Title: Metabolites in extracellular vesicles of Shewanella oneidensis MR-1 (HILIC, positive ion mode)

Shewanella oneidensis MR-1 is a dissimilatory metal-reducing bacterium able to transfer electrons to extracellular minerals such as manganese oxides. Vesicles shed by cells grown in LB medium to late logarithmic phase were purified by filtration, ultrafiltration, ultracentrifugation and density-gradient centrifugation. They were then extracted for untargeted metabolomics. The work examined how these vesicles support manganese reduction and extracellular electron transfer.

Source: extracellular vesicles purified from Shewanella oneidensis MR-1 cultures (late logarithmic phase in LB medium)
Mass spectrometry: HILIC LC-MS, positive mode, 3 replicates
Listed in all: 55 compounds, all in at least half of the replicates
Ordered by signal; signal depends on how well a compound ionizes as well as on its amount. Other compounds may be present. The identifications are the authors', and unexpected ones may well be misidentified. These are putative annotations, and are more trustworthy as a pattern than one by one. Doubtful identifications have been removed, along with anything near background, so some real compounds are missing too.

1. His-Gly
2. Deoxyguanosine
3. Tyrosine
4. Met-Pro
5. Deoxyadenosine
6. Cytidine
7. Leucine
8. Phe-Ala
9. Leu-Ile
10. Gly-Leu
11. PE 14:0_16:1
12. Alanine
13. Leu-Ala
14. Lys-Gly
15. His-Ala
16. Phe-Pro
17. Leu-His
18. Phe-Gly
19. Phe-Val
20. Leu-Glu
21. Glutamine
22. LPE 14:0
23. Valine
24. Glu-Asp
25. Choline
26. Phe-Leu
27. Lys-Pro
28. Methionine
29. Glu-Arg
30. His-Pro
31. PE 16:0_16:1
32. UDP
33. His-Ile
34. Adenosine
35. Lys-Ala
36. Lys-Val
37. Lys-Asn
38. Met-Ala
39. Ile-Thr
40. PG 16:1_16:1
41. Lys-Thr
42. Met-Gln
43. Tryptophan
44. Leu-Met
45. Adenine
46. Pro-Val
47. Ile-Arg
48. Lys-Asp
49. Leu-Tyr
50. Phosphoethanolamine
51. Val-Pro
52. Hypoxanthine
53. Arginine
54. LPE 16:1
55. Ile-Asp

Dipeptides such as His-Gly and Met-Pro, together with nucleosides including deoxyguanosine, deoxyadenosine and cytidine, make up much of the list. Free amino acids and phosphatidylethanolamines are also present. Because LB is rich in peptides from tryptone and yeast extract, some dipeptides may have co-purified with the vesicles from the medium rather than originating from the bacteria.